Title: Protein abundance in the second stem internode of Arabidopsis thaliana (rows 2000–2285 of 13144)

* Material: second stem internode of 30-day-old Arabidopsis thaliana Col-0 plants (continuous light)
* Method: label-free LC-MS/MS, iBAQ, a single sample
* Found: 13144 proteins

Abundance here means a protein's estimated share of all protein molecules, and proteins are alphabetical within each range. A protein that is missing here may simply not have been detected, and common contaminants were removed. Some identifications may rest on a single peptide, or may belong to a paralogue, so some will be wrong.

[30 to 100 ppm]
ABC transporter C family member 14 (ABCC14); Protein ABCI7, chloroplastic (ABCI7); Peroxisomal acyl-coenzyme A oxidase 1 (ACX1); Protein argonaute 1 (AGO1); 187-kDa microtubule-associated protein AIR9 (AIR9); Allene oxide cyclase 3, chloroplastic (AOC3); AP-2 complex subunit mu (AP2M); AT1G03220; Ubiquitin-like modifier-activating enzyme 5 (At1g05350); At1g07080/F10K1_15 (At1g07080); NAD-dependent epimerase/dehydratase domain-containing protein (At1g09490); Multiple inositol polyphosphate phosphatase 1 (At1g09870); AT1G13340; Ketose-bisphosphate aldolase class-II family protein (At1g18270); Uncharacterized protein At1g21065 (At1g21065); (thale cress) hypothetical protein (At1g21670); Sks8 (At1g21850); Probable protein phosphatase 2C 9 (At1g22280); (thale cress) hypothetical protein (At1g23440); Ubiquitin-fold modifier-conjugating enzyme 1 (At1g27530); Carbohydrate-binding X8 domain superfamily protein (At1g29380); Uncharacterized protein (At1g29850); Polypyrimidine tract-binding protein homolog 3 (At1g43190); Putative DNA-binding protein At1g48610 (At1g48610).
AT1G48860; Prolyl endopeptidase (At1g50380); Signal peptidase complex catalytic subunit SEC11 (At1g52600); Serine-threonine kinase receptor-associated protein (At1g52730); Dihydrolipoyllysine-residue acetyltransferase component 3 of pyruvate dehydrogenase complex, mitochondrial (At1g54220); WAS/WASL-interacting family protein (At1g55160); (thale cress) hypothetical protein (At1g56580); Uncharacterized GPI-anchored protein At1g61900 (At1g61900); GMP synthase [glutamine-hydrolyzing] (At1g63660); Molybdate-anion transporter (At1g64650); Glutathione S-transferase 3, mitochondrial (At1g65820); (thale cress) hypothetical protein (At1g68300); cAMP-regulated phosphoprotein 19-related protein (At1g69510); Nuclear transport factor 2 (NTF2) family protein (At1g71480); Probable phosphoribosylformylglycinamidine synthase, chloroplastic/mitochondrial (At1g74260); EP1-like glycoprotein 1 (At1g78820); NAD(P)-binding Rossmann-fold superfamily protein (At2g02400); AT2G04039; Uncharacterized protein At2g12400 (At2g12400); Signal recognition particle receptor subunit beta (At2g18770); H/ACA ribonucleoprotein complex subunit 3-like protein (At2g20490); Putative clathrin assembly protein At2g25430 (At2g25430); peptidylprolyl isomerase (At2g30695); At2g31490 (At2g31490).
AT2G34250 protein (At2g34250); Uncharacterized protein At2g35820 (At2g35820); Arginine biosynthesis bifunctional protein ArgJ, chloroplastic (At2g37500); At2g46540/F11C10.23 (At2g46540); NPL4-like protein 2 (At2g47970); (thale cress) hypothetical protein (At3g03150); Tryptophan--tRNA ligase, cytoplasmic (At3g04600); PITH domain-containing protein At3g04780 (At3g04780); Sugar transporter ERD6-like 8 (At3g05150); glucan endo-1,3-beta-D-glucosidase (At3g07320); UspA domain-containing protein (At3g11930); (thale cress) hypothetical protein (At3g12345); AT3g15090/K15M2_24 (At3g15090); DAC (At3g17930); Cellulase (Glycosyl hydrolase family 5) protein (At3g26140); AT3g27570/MMJ24_12 (At3g27570); UPF0496 protein At3g28270 (At3g28270); At3g50390 (At3g50390); Allyl alcohol dehydrogenase-like protein (At3g59840); NADH dehydrogenase [ubiquinone] iron-sulfur protein 5-B (At3g62790); At4g01897 (At4g01897); soluble epoxide hydrolase (At4g02340); Uncharacterized protein AT4g09040 (At4g09040); AT4G10060.
Uncharacterized protein AT4g13350 (At4g13350); Uncharacterized protein At4g14100 (At4g14100); AT4G17720; Probable methyltransferase PMT14 (At4g18030); Probable protein phosphatase 2C 58 (At4g28400); FGGY carbohydrate kinase domain-containing protein (At4g30310); Costars family protein At4g33640 (At4g33640); Probable carbohydrate esterase At4g34215 (At4g34215); Pantothenate kinase (At4g35360); Acetamidase/Formamidase family protein (At4g37550); At5g02050 (At5g02050); Uncharacterized protein (At5g03660); Heparanase-like protein 1 (At5g07830); NAD(P)-binding domain-containing protein (At5g10730); Uncharacterized protein (At5g11810); GEM-like protein 5 (At5g13200); TOG domain-containing protein (At5g14790); ATP synthase E chain (At5g15320); Thioredoxin F2, chloroplastic (At5g16400); Uncharacterized protein (At5g19860); Histone H2B.10 (At5g22880); (thale cress) hypothetical protein (At5g23400); AT5G25757; Nodulin-like protein (At5g25940).
Adenylate kinase 5, chloroplastic (At5g35170); ARM repeat superfamily protein (At5g36230); Endoplasmic reticulum transmembrane protein (At5g42570); AT5G43960; Berberine bridge enzyme-like 26 (At5g44400); Haloacid dehalogenase-like hydrolase (HAD) superfamily protein (At5g45170); GDSL esterase/lipase At5g45950 (At5g45950); AT5G46020; 2-oxoglutarate (2OG) and Fe(II)-dependent oxygenase superfamily protein (At5g48020); HAD-superfamily hydrolase, subfamily IG, 5'-nucleotidase (At5g48960); Thylakoid lumenal 15.0 kDa protein 2, chloroplastic (At5g52970); Probable bifunctional methylthioribulose-1-phosphate dehydratase/enolase-phosphatase E1 (At5g53850); AT5G57460 protein (At5g57460); Trafficking protein particle complex subunit (At5g58030); NAD-dependent epimerase/dehydratase domain-containing protein (At5g58490); GDSL esterase/lipase At5g62930 (At5g62930); Thioredoxin X, chloroplastic (ATHX); NADPH--cytochrome P450 reductase 2 (ATR2); Beta carbonic anhydrase 5, chloroplastic (BCA5); Beta-galactosidase 4 (BGAL4); Beta-galactosidase 6 (BGAL6); Beta-galactosidase 8 (BGAL8); Beta-galactosidase 9 (BGAL9); Protein BOLA4, chloroplastic/mitochondrial (BOLA4).
Serine/threonine-protein kinase BSK7 (BSK7); H/ACA ribonucleoprotein complex subunit 4 (CBF5); CBS domain-containing protein CBSX2, chloroplastic (CBSX2); Cellulose synthase A catalytic subunit 8 [UDP-forming] (CESA8); 3-hydroxyisobutyryl-CoA hydrolase 1 (CHY1); COP1-interactive protein 1 (CIP1); Casein kinase II subunit alpha-4, chloroplastic (CKA4); ATP-dependent Clp protease proteolytic subunit 2, mitochondrial (CLPP2); ATP-dependent Clp protease ATP-binding subunit CLPT1, chloroplastic (CLPT1); Probable calcium-binding protein CML50 (CML50); Chaperonin 60 subunit beta 3, chloroplastic (CPN60B3); COP9 signalosome complex subunit 5a (CSN5A); Protein CURVATURE THYLAKOID 1C, chloroplastic (CURT1C); Probable carboxylesterase 5 (CXE5); Cyclase-like protein 2 (CYCLASE2); Peptidyl-prolyl cis-trans isomerase CYP22 (CYP22); Peptidyl-prolyl cis-trans isomerase CYP26-2, chloroplastic (CYP26-2); Protease Do-like 8, chloroplastic (DEGP8); Glutathione S-transferase DHAR2 (DHAR2); Developmentally-regulated G-protein 1 (DRG1); Dynamin-related protein 3B (DRP3B); 7-dehydrocholesterol reductase (DWF5); Alanine--tRNA ligase, chloroplastic/mitochondrial (EMB86); Early nodulin-like protein 13 (ENODL13).
Clathrin interactor EPSIN 2 (EPSIN2); Expansin-like A1 (EXLA1); Expansin-B3 (EXPB3); Fatty acid amide hydrolase (FAAH); Fasciclin-like arabinogalactan protein 16 (FLA16); Flavin-containing monooxygenase FMO GS-OX3 (FMOGS-OX3); Folylpolyglutamate synthase (FPGS1); Farnesyl pyrophosphate synthase 1, mitochondrial (FPS1); Ferredoxin-thioredoxin reductase subunit A2, chloroplastic (FTRA2); Alpha-L-fucosidase 2 (FUC95A); AP-1 complex subunit gamma-1 (GAMMA-ADR); Glutamyl-tRNA(Gln) amidotransferase subunit B, chloroplastic/mitochondrial (GATB); Granule-bound starch synthase 1, chloroplastic/amyloplastic (GBSS1); Heterodimeric geranylgeranyl pyrophosphate synthase small subunit, chloroplastic (GGR); Glutathione hydrolase 3 (GGT3); GHS1; Probable glutathione peroxidase 5 (GPX5); Glutaredoxin-C5, chloroplastic (GRXC5); Monothiol glutaredoxin-S14, chloroplastic (GRXS14); Bifunctional monothiol glutaredoxin-S16, chloroplastic (GRXS16); Monothiol glutaredoxin-S17 (GRXS17); Protein HHL1, chloroplastic (HHL1); Heavy metal-associated isoprenylated plant protein 7 (HIPP07); Heavy metal-associated isoprenylated plant protein 39 (HIPP39).
High mobility group B protein 2 (HMGB2); Homocysteine S-methyltransferase 2 (HMT-2); HON5; 17.4 kDa class I heat shock protein (HSP17.4A); Immune-associated nucleotide-binding protein 9 (IAN9); Isocitrate dehydrogenase [NAD] regulatory subunit 2, mitochondrial (IDH2); Translation initiation factor IF3-4, chloroplastic (IF3-4); 3-isopropylmalate dehydrogenase 2, chloroplastic (IMDH2); 3-isopropylmalate dehydrogenase 3, chloroplastic (IMDH3); Phosphatase IMPL1, chloroplastic (IMPL1); Isopentenyl-diphosphate Delta-isomerase I, chloroplastic (IPP1); Inositol-3-phosphate synthase isozyme 1 (IPS1); Jacalin-related lectin 16 (JAL16); Jacalin-related lectin 5 (JAL5); SNF1-related protein kinase regulatory subunit gamma-1 (KING1); Protein KINESIN LIGHT CHAIN-RELATED 2 (KLCR2); Long chain acyl-CoA synthetase 1 (LACS1); Light-regulated protein 1, chloroplastic (LIR1); Protein SUPPRESSOR OF NPR1-1 CONSTITUTIVE 4 (LRK10L-2.6); Phosphoglucan phosphatase LSF1, chloroplastic (LSF1); Sm-like protein LSM2 (LSM2); Non-specific lipid transfer protein GPI-anchored 11 (LTPG11); 65-kDa microtubule-associated protein 1 (MAP65-1); Malate dehydrogenase 2, cytoplasmic (MDH2).
Methylesterase 3 (MES3); MICOS complex subunit MIC60, mitochondrial (MIC60); Multiple organellar RNA editing factor 8, chloroplastic/mitochondrial (MORF8); Mitogen-activated protein kinase 4 (MPK4); Mitogen-activated protein kinase 6 (MPK6); Probable mitochondrial-processing peptidase subunit alpha-2, chloroplastic/mitochondrial (MPPalpha2); MA3 DOMAIN-CONTAINING TRANSLATION REGULATORY FACTOR 3 (MRF3); 5-methyltetrahydropteroyltriglutamate--homocysteine methyltransferase 3, chloroplastic (MS3); WD-40 repeat-containing protein MSI4 (MSI4); 5'-methylthioadenosine nucleosidase (MTN1); Nucleosome assembly protein 1;3 (NAP1;3); External alternative NAD(P)H-ubiquinone oxidoreductase B2, mitochondrial (NDB2); NAD(P)H-quinone oxidoreductase subunit H, chloroplastic (ndhH); NAD(P)H-quinone oxidoreductase subunit M, chloroplastic (ndhM); Phosphoethanolamine N-methyltransferase 1 (NMT1); Nucleolin 1 (NUCL1); Outer envelope pore protein 37, chloroplastic (OEP37); Light-harvesting complex-like protein OHP2, chloroplastic (OHP2); NADP-dependent alkenal double bond reductase P2 (P2); Pectin acetylesterase 5 (PAE5); Fe(3+)-Zn(2+) purple acid phosphatase 12 (PAP12); Probable plastid-lipid-associated protein 13, chloroplastic (PAP13); Anthranilate phosphoribosyltransferase, chloroplastic (PAT1); PLASMODESMATA CALLOSE-BINDING PROTEIN 3 (PDCB3).
Protein disulfide isomerase-like 1-3 (PDIL1-3); 15-cis-phytoene desaturase, chloroplastic/chromoplastic (PDS); Peroxidase 21 (PER21); Peroxidase 50 (PER50); Peroxisomal membrane protein 11D (PEX11D); ATP-dependent 6-phosphofructokinase 3 (PFK3); Protein PROTON GRADIENT REGULATION 5, chloroplastic (PGR5); Phosphomevalonate kinase, peroxisomal (PMK); Photosynthetic NDH subunit of lumenal location 1, chloroplastic (PNSL1); Serine/threonine-protein phosphatase 2A 65 kDa regulatory subunit A gamma isoform (PP2AA3); Probable protein phosphatase 2C 21 (PPC4-2); PsbP domain-containing protein 3, chloroplastic (PPD3); PsbP domain-containing protein 4, chloroplastic (PPD4); PsbP domain-containing protein 5, chloroplastic (PPD5); Pyruvate, phosphate dikinase 1, chloroplastic (PPDK); PRA1 family protein B1 (PRA1B1); Pre-mRNA-processing factor 19 homolog 1 (PRP19A); Phosphoserine phosphatase, chloroplastic (PSP); Phosphatidylinositol 3,4,5-trisphosphate 3-phosphatase and protein-tyrosine-phosphatase PTEN2A (PTEN2A); PTI1-like tyrosine-protein kinase 2 (PTI12); Vesicle-associated protein 2-2 (PVA22); Ras-related protein RABA1e (RABA1E); Ras-related protein RABB1b (RABB1B); Protein RAE1 (RAE1).
Ribokinase (RBSK); Probable cysteine protease RD19C (RD19C); Protein RETICULATA, chloroplastic (RE); Protein RETICULATA-RELATED 2, chloroplastic (RER2); Protein RETICULATA-RELATED 3, chloroplastic (RER3); U1 small nuclear ribonucleoprotein 70 kDa (RNU1); Large ribosomal subunit protein bL28c (RPL28); Large ribosomal subunit protein bL32c (rpl32); Large ribosomal subunit protein eL8z (RPL7AA); Large ribosomal subunit protein P1z (RPP1B); Large ribosomal subunit protein P3z (RPP3A); Small ribosomal subunit protein uS19x (RPS15D); Small ribosomal subunit protein eS21y (RPS21C); Small ribosomal subunit protein eS26x (RPS26C); Reticulon-like protein B5 (RTNLB5); Glycine-rich RNA-binding protein RZ1A (RZ1A); Small COPII coat GTPase SAR1B (SAR1B); Serine carboxypeptidase-like 26 (SCPL26); Serine carboxypeptidase-like 35 (SCPL35); Preprotein translocase subunit SCY2, chloroplastic (SCY2); Glycerol-3-phosphate dehydrogenase SDP6, mitochondrial (SDP6); (+)-neomenthol dehydrogenase (SDR1); Short-chain dehydrogenase/reductase 2b (SDR2b); Protein transport protein SEC24 B (SEC24B).
SEC61G2; Protein translocase subunit SECA1, chloroplastic (SECA1); Protein SUPPRESSOR OF QUENCHING 1, chloroplastic (SOQ1); Signal recognition particle subunit SRP54 3 (SRP-54C); Serine/threonine-protein kinase STN7, chloroplastic (STN7); Dolichyl-diphosphooligosaccharide--protein glycosyltransferase subunit STT3A (STT3A); Sucrose synthase 6 (SUS6); Syntaxin-121 (SYP121); Syntaxin-32 (SYP32); Sec-independent protein translocase protein TATB, chloroplastic (TATB); Probable low-specificity L-threonine aldolase 2 (THA2); Translocase of chloroplast 33, chloroplastic (TOC33); Probable alpha,alpha-trehalose-phosphate synthase [UDP-forming] 7 (TPS7); Splicing factor U2af small subunit A (U2AF35A); Ubiquitin-conjugating enzyme E2 13 (UBC13); UDP-glycosyltransferase 74C1 (UGT74C1); UDP-glucuronic acid decarboxylase 5 (UXS5); V-type proton ATPase subunit c''1 (VHA-c''1); WD repeat-containing protein VIP3 (VIP3); Membrane-associated protein VIPP1, chloroplastic (VIPP1); Endo-1,4-beta-xylanase 1 (XYN1); Photosystem I assembly protein Ycf4 (ycf4).